== Polar metabolites and lipids detected in positive ion mode in tumor-associated macrophages from mouse Hepa1-6 tumors ==

Tumor-associated macrophages were isolated from subcutaneous Hepa1-6 liver cancer tumors in mice with a macrophage-specific deletion of Bcat1 and in floxed controls, and all animals are considered together here. BCAT1 is the cytosolic transaminase that converts the branched-chain amino acids leucine, isoleucine and valine to keto acids. Extracts were separated by hydrophilic interaction chromatography and read in positive ion mode, which favours amino acids, nucleosides, acylcarnitines and choline-containing lipids.

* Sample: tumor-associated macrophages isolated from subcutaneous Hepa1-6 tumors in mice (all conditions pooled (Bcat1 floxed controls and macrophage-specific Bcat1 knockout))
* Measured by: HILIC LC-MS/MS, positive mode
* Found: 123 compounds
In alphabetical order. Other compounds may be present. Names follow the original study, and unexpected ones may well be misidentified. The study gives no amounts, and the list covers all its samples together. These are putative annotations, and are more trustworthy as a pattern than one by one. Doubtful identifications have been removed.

* 1-Methylguanosine
* 1-Methylnicotinamide
* 5'-Methylthioadenosine
* Adenosine
* ADMA
* ADP-ribose
* Ala-Glu
* Ala-Leu
* Ala-Met
* AMP
* Arg-Ala
* Arg-His
* Arg-Leu
* Arg-Phe
* Arg-Thr
* Arg-Tyr
* Arg-Val
* Arginine
* Argininosuccinic acid
* Asn-Arg
* Asp-Arg
* Asparagine
* Aspartic acid
* Betaine
* CAR 10:0
* CAR 12:0
* CAR 12:1
* CAR 14:0
* CAR 14:1
* CAR 14:2
* CAR 18:1
* CAR 18:2
* CAR 20:4
* CAR 2:0
* CAR 3:0
* CAR 4:0
* CAR 4:0;OH
* CAR 5:0
* CAR 6:0
* CAR 8:0
* Carnitine
* Cer 18:1;O2/16:0
* CMP
* Creatine
* Creatinine
* Cysteine-glutathione disulfide
* Cytidine
* Deoxyadenosine
* Deoxycytidine
* GABA
* Glu-Arg
* Glutamine
* Glycerophosphocholine
* Glycerophosphoethanolamine
* Glycine
* GMP
* Guanidoacetic acid
* Guanine
* Guanosine
* His-Ala
* His-Asp
* His-Glu
* His-Phe
* His-Ser
* His-Trp
* Hypotaurine
* Hypoxanthine
* Ile-Asn
* Ile-Gln
* Ile-Glu
* Ile-Leu
* IMP
* Inosine
* Leu-Ala
* Leu-His
* Leucine
* LPC 14:0
* LPC 16:0
* LPC 18:0
* LPC 18:1
* LPC 18:2
* LPC O-16:0
* LPC O-18:1
* LPC P-16:0
* LPE 18:1
* Lysine
* Methionine
* Methionine sulfoxide
* N6,N6,N6-Trimethyllysine
* NMN
* PC 14:0_16:0
* PC 16:0_16:0
* PC 16:0_18:1
* PC 16:0_18:2
* PC 16:0_22:6
* PC 18:0_22:6
* PC 34:3
* PC 36:5
* PC O-16:0/18:1
* PC O-16:0/20:4
* PC O-16:0/22:6
* PE 16:0_18:1
* PE P-36:4
* Phenylalanine
* Phosphocholine
* Phosphoethanolamine
* Proline
* Pyridoxal
* Riboflavin
* Serine
* SM 18:1;O2/18:0
* SM 18:1;O2/18:1
* SM 18:1;O2/24:1
* SM 34:1;O2
* Sphingosine
* Thiamine
* Thiamine monophosphate
* Thiamine pyrophosphate
* Threonine
* Tryptophan
* Tyrosine
* Uridine
* Valine

A long series of acylcarnitines from short to long chains was detected alongside free carnitine, reflecting fatty acid transport into mitochondria. Choline lipids are well represented, including lysophosphatidylcholines, ether-linked phosphatidylcholines and sphingomyelins, together with phosphocholine, a precursor in their synthesis, and glycerophosphocholine, a product of their breakdown. The branched-chain amino acids leucine and valine, substrates of BCAT1, were both detected.